## Polar metabolites of river periphyton grown in microcosms without herbicide

Periphyton is the attached community of algae, cyanobacteria, bacteria and other microbes that coats submerged surfaces in streams. Here biofilms were grown for five weeks on glass slides in aquaria fed with unfiltered river water, with no herbicide added. Whole biofilm was freeze-dried and extracted, and its polar fraction was profiled by gas chromatography–mass spectrometry after derivatization.

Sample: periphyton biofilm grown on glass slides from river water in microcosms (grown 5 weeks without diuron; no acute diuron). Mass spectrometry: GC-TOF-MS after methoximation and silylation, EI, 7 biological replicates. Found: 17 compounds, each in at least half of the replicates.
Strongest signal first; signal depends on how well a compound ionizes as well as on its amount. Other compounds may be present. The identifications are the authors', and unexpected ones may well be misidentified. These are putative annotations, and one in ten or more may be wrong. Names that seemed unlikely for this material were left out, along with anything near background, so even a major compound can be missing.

Glucose; Hexose; Fructose; Trehalose; Sucrose: found in 4 of 7; Threonic acid; Glycerol: found in 5 of 7; Pyroglutamic acid; Arabinonolactone; Galactose; myo-Inositol; Phosphate: found in 4 of 7.
Threonic acid 1,4-lactone: found in 5 of 7; Maltose: found in 4 of 7; Glyceric acid: found in 4 of 7; Putrescine; GABA: found in 5 of 7.

Free sugars lead the list: glucose, an unassigned hexose, fructose, trehalose and sucrose, as expected for a community dominated by photosynthetic microbes. Threonic acid and its 1,4-lactone, along with arabinonolactone, are detected, all of which belong to sugar-acid and ascorbate-related metabolism.